== Positive-mode metabolite differences between fluconazole-resistant and fluconazole-sensitive Trichosporon asahii ==

Fluconazole inhibits lanosterol 14α-demethylase and so blocks ergosterol synthesis in fungal membranes. A fluconazole-resistant Trichosporon asahii strain was obtained from a sensitive isolate by stepwise drug selection and then stabilised over ten drug-free passages. The two strains were grown without drug in YPD medium, and their cells were profiled by untargeted LC-MS in positive ion mode.

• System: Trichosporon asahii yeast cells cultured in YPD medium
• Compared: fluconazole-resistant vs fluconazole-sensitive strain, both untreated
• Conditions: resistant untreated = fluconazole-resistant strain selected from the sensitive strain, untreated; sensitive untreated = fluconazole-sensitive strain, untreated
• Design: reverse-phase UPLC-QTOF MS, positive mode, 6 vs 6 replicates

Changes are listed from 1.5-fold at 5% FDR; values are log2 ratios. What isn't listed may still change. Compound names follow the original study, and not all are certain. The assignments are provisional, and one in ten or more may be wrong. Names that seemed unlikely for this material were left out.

Of 20 compounds tested, 7 were higher and 3 lower in “resistant untreated” than in “sensitive untreated”.

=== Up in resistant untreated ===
Hypoxanthine: +2.9, 6/6 agree; Ser-Leu: +2.1, 6/6 agree; CAR 3:0: +1.5, 6/6 agree; GDP: +1.5, 6/6 agree; CAR 4:0: +1.3, 6/6 agree; CAR 2:0: +0.8, 6/6 agree; Pro-Val: +0.7, 5/6 agree.

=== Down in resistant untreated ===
NMN: -1.1, 5/6 agree; CDP-choline: -0.7, 6/6 agree.

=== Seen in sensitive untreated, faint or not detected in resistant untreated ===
Pro-Phe: 6/6 replicates.

The short-chain acylcarnitines (acetyl-, propionyl- and butyrylcarnitine) are all higher in the resistant strain, and hypoxanthine rises most. NMN and CDP-choline are lower. The resistant strain is a single selected lineage, so some of these differences may stem from changes acquired during selection rather than from resistance itself.